# Liver lipids across control diet, high-fat diet and high-fat diet with Lacticaseibacillus paracasei in ICR mice (negative-ion mode)

Male ICR mice were fed either a control diet or a high-fat diet to induce hyperlipidemia. High-fat-fed mice then received daily gavage of either saline or the probiotic strain Lacticaseibacillus paracasei IMAUJBC1 for 8 weeks, while control-diet mice received saline. Liver lipids were measured by reverse-phase LC-MS/MS in negative-ion mode.

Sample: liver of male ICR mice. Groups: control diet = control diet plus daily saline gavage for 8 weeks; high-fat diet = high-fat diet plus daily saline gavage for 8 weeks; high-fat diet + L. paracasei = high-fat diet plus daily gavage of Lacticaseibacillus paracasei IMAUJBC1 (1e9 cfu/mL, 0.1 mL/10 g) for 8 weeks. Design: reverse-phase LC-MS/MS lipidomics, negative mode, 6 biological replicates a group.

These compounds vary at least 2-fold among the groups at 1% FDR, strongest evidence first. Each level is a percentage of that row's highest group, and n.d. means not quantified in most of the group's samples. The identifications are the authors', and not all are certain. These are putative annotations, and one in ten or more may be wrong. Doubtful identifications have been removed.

compound	control diet	high-fat diet	high-fat diet + L. paracasei
FA 22:4	100	30	38
LPI 18:2	32	100	90
PI 18:0_22:4	100	50	37
CL 18:1_18:1_18:2_18:2	100	48	44
PS 16:0_22:6	39	100	97
PI 18:0_18:2	41	97	100

The two high-fat groups look alike. In both, linoleate-containing PI 18:0_18:2 and LPI 18:2 are higher, as is PS 16:0_22:6. The free fatty acid 22:4, PI 18:0_22:4 and a linoleoyl-rich cardiolipin peak in control-diet livers.